== Untargeted plasma metabolome of men with stable coronary artery disease across red wine and abstention periods [1-399 of 799] ==

Blood plasma was collected from men with established coronary artery disease in a randomized crossover trial. Each man spent three weeks drinking 250 mL of Merlot red wine a day, five days a week, and three weeks abstaining from alcohol, with a two-week washout before each period. Samples from the four visits were profiled on a commercial untargeted LC-MS/MS platform that combines reverse-phase positive, reverse-phase negative and HILIC negative modes. This page pools all visits, so it describes the general plasma composition of these patients rather than the effect of wine.

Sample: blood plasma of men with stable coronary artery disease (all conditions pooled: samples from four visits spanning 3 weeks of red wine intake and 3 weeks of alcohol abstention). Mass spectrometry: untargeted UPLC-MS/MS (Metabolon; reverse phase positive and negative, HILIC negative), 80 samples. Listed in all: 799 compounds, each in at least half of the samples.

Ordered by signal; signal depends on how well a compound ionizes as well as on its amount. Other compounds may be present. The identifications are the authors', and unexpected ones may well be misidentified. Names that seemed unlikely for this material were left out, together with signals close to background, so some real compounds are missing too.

  Oleic acid or Vaccenic acid
  Palmitic acid
  Proline
  Glutamine
  Linoleic acid
  Stearic acid
  Carnitine
  Glucose
  Leucine
  Creatinine
  Lactic acid
  Isoleucine
  Betaine
  Phenylalanine
  Lysine
  Tryptophan
  Alanine
  Threonine
  Ornithine
  Arginine
  Glutamic acid
  Citric acid
  Urea
  CAR 2:0
  Stachydrine
  Citrulline
  PC 16:0_18:2
  Palmitoleic acid
  Creatine
  Methionine  seen in 79 of 80
  Choline
  Asparagine
  alpha-Tocopherol
  PC 16:0_20:4
  PC 16:0_18:1
  Serine
  Pipecolic acid
  p-Cresol sulfate
  Cholesterol
  Cystine
  Phosphate
  Uric acid
  LPC 16:0
  Myristic acid
  PC 18:0_20:4
  SM 34:1;O2
  Erythronic acid (tentative)
  Glycine
  Arachidonic acid
  2-Hydroxy-3-methylbutyric acid
  Threonic acid
  Hydroxyproline
  SM 18:1;O2/24:1 or SM 18:2;O2/24:0 (tentative)
  Glycerophosphocholine
  PC 16:0_20:3 (tentative)
  FA 18:3
  PC 16:0_22:6
  Taurine
  Glyceric acid
  2-Hydroxybutyric acid or 2-Hydroxyisobutyric acid
  1,5-Anhydroglucitol
  gamma-Glu-Gln
  2-Aminobutyric acid
  Ketoleucine
  Deoxycarnitine
  2,3-Dihydroxybutyric acid
  PC 18:0_18:1
  N,N,N-Trimethyl-alanylproline betaine
  Trigonelline
  SM 18:1;O2/22:0 (tentative)
  2-Oxoglutaric acid
  LPC 18:0
  LPC 18:2
  Succinic acid
  Tyrosine
  SM 42:3;O2 (tentative)
  Docosahexaenoic acid
  N6-Methyllysine
  Pyruvic acid
  Pentadecanoic acid
  Dimethylglycine
  Lauric acid
  Hippuric acid
  SM 18:1;O2/22:1 or SM 18:2;O2/22:0 or SM 16:1;O2/24:1 (tentative)
  CAR 3:0
  gamma-Tocopherol or beta-Tocopherol
  Heptadecanoic acid
  5-Aminovaleric acid betaine
  LPC 18:1
  Valine
  3-Methyl-2-oxovaleric acid
  N-Methylproline
  N6,N6,N6-Trimethyllysine
  Aconitic acid
  3-Hydroxybutyric acid
  Sulfate (tentative)
  Indoxyl sulfate
  SM 38:1;O2 (tentative)
  Homoarginine
  PC 18:0_22:6
  Phenol sulfate
  Fructoselysine
  PC 18:2_18:2
  FA 14:1
  Histidine
  Mannose
  FA 20:3
  Pyroglutamic acid
  Kynurenine
  Trimethylamine N-oxide
  PC 18:1_18:2 (tentative)
  SM 18:1;O2/23:0 (tentative)
  FA 22:4
  N-Acetylalanine
  SM 18:1;O2/18:0
  Androstenediol disulfate
  Thioproline
  Dehydroepiandrosterone sulfate
  FA 17:1
  Uridine
  FA 20:1
  Retinol
  FA 22:5
  LPC 16:0 (tentative)
  Phenylacetylglutamine
  CAR 4:0
  N6,N6-Dimethyllysine
  SM 18:1;O2/14:0 or SM 16:1;O2/16:0 (tentative)
  Quinic acid  seen in 77 of 80
  Hypaphorine
  Salicylic acid
  SM 41:2;O2 (tentative)
  Caffeine  seen in 79 of 80
  S-Methylcysteine sulfoxide
  3-Hydroxyisobutyric acid
  CMPF
  Ethylmalonic acid
  Aspartic acid
  2-Hydroxypalmitic acid
  Ribonic acid
  Malic acid
  LPC 20:4 (tentative)
  SM 18:1;O2/18:1 or SM 18:2;O2/18:0
  myo-Inositol
  PE P-18:0/20:4 (tentative)
  N-Acetylserine
  N-Acetylthreonine
  Theobromine
  SM 33:1;O2 (tentative)
  Sarcosine
  PC 16:0_16:0
  PC P-16:0/20:4 (tentative)
  PC 18:2_20:4 (tentative)
  PC 16:0_16:1 (tentative)
  CAR 8:0
  CAR 10:1
  Malonic acid
  PC P-16:0/18:2 (tentative)
  Methionine sulfoxide
  Arachidic acid
  SM 39:1;O2 (tentative)
  Fructose
  Pro-Hyp
  Androsterone sulfate
  4-Hydroxyphenyllactic acid
  N,N-Dimethylalanine
  Pregnenediol disulfate (tentative)
  Capric acid
  FA 14:2 (tentative)
  PE 18:0_20:4
  2-Oxoglutaramic acid (tentative)
  Hydroxy-CMPF (tentative)
  CAR 5:0
  3-Methyl-2-oxobutanoic acid
  Carotene diol
  Catechol sulfate
  N1-Methyl-2-pyridone-5-carboxamide
  3-Aminoisobutyric acid
  beta-Alanine
  Xanthine
  PI 18:0_20:4
  Oxalic acid
  FA 16:2
  Gluconic acid
  Indolelactic acid
  Bilirubin
  SM 38:2;O2 (tentative)
  N-Acetylaspartic acid
  4-Methylcatechol sulfate
  Pseudouridine
  Cysteine
  Perfluorooctanesulfonic acid
  SM 18:0;O2/16:0 (tentative)
  Arabonic acid or Xylonic acid
  LPI 20:4 (tentative)
  N-Methylpipecolic acid
  LPI 18:0
  DG 18:1_18:2
  N1-Methyl-4-pyridone-3-carboxamide
  SM 35:1;O2
  4-Pyridoxic acid
  2-Piperidone
  2-Keto-3-deoxygluconic acid
  Theophylline  seen in 77 of 80
  Nervonic acid (tentative)
  EPA
  FA 19:1
  Glucuronic acid
  Epiandrosterone sulfate
  3-Hydroxy-3-methylglutaric acid
  Bilirubin (tentative)
  4-Acetamidobutanoic acid
  PC 18:1_22:6 (tentative)
  DG 18:2_18:2 (tentative)
  Glycocholenic acid sulfate (tentative)
  FA 10:1 (tentative)
  Acetylglycine
  5alpha-Androstane-3beta,17beta-diol disulfate
  2-Hydroxystearic acid
  Imidazolelactic acid
  5-Acetylamino-6-amino-3-methyluracil
  CAR 18:1
  Hypoxanthine
  PE 18:0_18:2 (tentative)
  Mannonic acid (tentative)
  CAR 10:0
  Cysteinylglycine disulfide
  PE P-16:0/20:4 (tentative)
  N-Acetylisoputreanine
  MG 18:1
  3,4-Dihydroxybutyric acid
  gamma-Glu-Gly
  PC 16:0_18:0
  2-Hydroxyphenylacetic acid
  SM 18:2;O2/24:2 (tentative)
  gamma-Glu-Val
  PC P-16:0/18:1 (tentative)
  Glycochenodeoxycholic acid
  3-Hydroxyoleic acid (tentative)
  Fumaric acid
  beta-Cryptoxanthin
  Octadecenedioic acid (tentative)
  7-Methylguanine
  CAR 6:0
  1-Methyladenosine
  4-Vinylphenol sulfate
  Glutarylcarnitine
  3-Hydroxystachydrine (tentative)  seen in 72 of 80
  Pi-Methylimidazoleacetic acid  seen in 72 of 80
  Glycerophosphoethanolamine
  FA 12:1
  Gulonic acid (tentative)
  Mannitol or Sorbitol
  N-Acetylarginine
  PE P-18:0/18:2 (tentative)
  CAR 18:2 (tentative)
  CAR 14:1 (tentative)
  Behenic acid (tentative)
  Ribulonic acid or Xylulonic acid or Lyxonic acid (tentative)
  LPE 20:4 (tentative)
  SM 18:2;O2/16:0 or SM 18:1;O2/16:1 (tentative)
  3-Hydroxyhexanoic acid
  CAR 16:0
  Nonadecanoic acid
  SM 37:1;O2 (tentative)
  Phytanic acid
  Allantoin
  LPE 18:2 (tentative)
  Glycerol
  gamma-Glu-Lys
  Deoxycholic acid  seen in 62 of 80
  Phosphoethanolamine
  CAR 12:1  seen in 75 of 80
  Phosphocholine
  Pregnenetriol disulfate (tentative)
  Crotonobetaine
  Orotic acid
  5-Acetylamino-6-formylamino-3-methyluracil
  Pregnenediol sulfate (tentative)
  3-Methylhistidine
  1-Methyluric acid
  7alpha-Hydroxy-3-oxo-4-cholestenoic acid
  Sulfolithocholylglycine (tentative)
  Arabitol or Xylitol
  Indole-3-acetic acid
  PC P-16:0/16:0 (tentative)
  MG 18:2
  CAR 12:0
  N-Acetylputrescine
  gamma-Glu-Cit (tentative)
  FA 12:2 (tentative)
  LPI 18:1
  Caprylic acid
  gamma-Glu-Leu
  Methionine sulfone
  Lactobacillic acid
  Urocanic acid
  SM 40:3;O2 (tentative)
  1-Pyrroline-5-carboxylic acid
  gamma-Glu-Thr
  LPI 18:2 (tentative)
  PE 16:0_20:4 (tentative)
  Phenylpyruvic acid
  S-Allylcysteine  seen in 75 of 80
  Homocitrulline
  LPE 18:0
  Ergothioneine
  Guanidoacetic acid
  Maleic acid
  Dihydroorotic acid
  3beta,7alpha-Dihydroxy-5-cholestenoic acid
  Dihydrouridine
  5'-Methylthioadenosine
  1-Ribosylimidazoleacetic acid (tentative)
  N-Acetylneuraminic acid
  PE 16:0_22:6 (tentative)
  2-Oxoarginine (tentative)
  Nicotinamide
  Alliin  seen in 75 of 80
  Indole-3-propionic acid
  DG 18:1_20:4 (tentative)
  LacCer 18:1;O2/16:0
  3beta-Hydroxy-5-cholestenoic acid
  PC 14:0_16:0
  LPC 16:1 (tentative)
  Cer 18:1;O2/16:0
  3-Amino-2-piperidone
  Tartronic acid  seen in 78 of 80
  LPE 18:1
  Guaiacol sulfate
  1,7-Dimethyluric acid
  FA 22:1
  3-Methylglutaconic acid
  Stearidonic acid  seen in 78 of 80
  LPE 16:0
  1-Methylnicotinamide
  PC 14:0_20:4 (tentative)
  Leu-Ala
  gamma-Glu-Glu
  gamma-Glu-Met
  SM 43:1;O2 (tentative)
  Cer 42:3;O2 (tentative)
  N-Acetylalliin  seen in 77 of 80
  13-HODE or 9-HODE
  Isovaleric acid
  1-Methylxanthine  seen in 76 of 80
  7-Methylxanthine  seen in 78 of 80
  Erythritol
  DG 18:1_18:1 (tentative)
  Hydroxyasparagine
  N-Formylmethionine
  1-Methyl-4-imidazoleacetic acid  seen in 79 of 80
  Pregnenetriol sulfate (tentative)
  Gentisic acid
  Formiminoglutamic acid
  CAR 10:0;OH
  PE 18:1_20:4 (tentative)  seen in 79 of 80
  Pantothenic acid
  Androstenediol monosulfate
  SM 36:0;O2 (tentative)
  16alpha-Hydroxy-DHEA 3-sulfate
  3-Hydroxypyridine sulfate
  Paraxanthine  seen in 76 of 80
  SM 18:2;O2/23:1 (tentative)
  3-Hydroxyisovaleric acid
  PE 16:0_18:1
  Ascorbic acid 2-sulfate
  Glycodeoxycholic acid  seen in 64 of 80
  2,3-Dihydroxyisovaleric acid
  Glycocholic acid
  SM 18:2;O2/18:1 (tentative)
  3-Hydroxymyristic acid
  SM 39:2;O2 (tentative)
  Salicyluric acid  seen in 79 of 80
  Taurocholenate sulfate (tentative)
  LPC P-16:0 (tentative)
  Chenodeoxycholic acid  seen in 46 of 80
  4-Ethylphenyl sulfate
  CAR 18:0
  Phenyllactic acid
  3-Hydroxystearic acid
  Caproic acid
  AMP
  3-Methylglutarylcarnitine
  Methylsuccinic acid
  DG 18:2_20:4 (tentative)
  HexCer 18:1;O2/16:0
  Hydrocinnamic acid
  Cholic acid
  PE 16:0_18:2
  6-Hydroxyindole sulfate
  PE 18:0_18:1
  16-Hydroxyhexadecanoic acid
  Homostachydrine (tentative)
  S1P
  Picolinic acid
  PI 18:0_18:2
  Hydroxytrimethyllysine (tentative)
  PG 18:0_18:1  seen in 73 of 80

The most intense signals are free long-chain fatty acids (oleic or vaccenic, palmitic, linoleic and stearic acid), along with amino acids such as proline, glutamine, leucine and isoleucine, and core plasma metabolites such as carnitine, glucose, creatinine and lactate. Diet-derived betaines such as stachydrine and trigonelline also rank high. Untargeted intensities depend on how well each compound ionizes, so ranks between chemically different compounds are only a rough guide to concentration. The 80 samples are four visits from each of only 20 men, so they are not 80 independent individuals.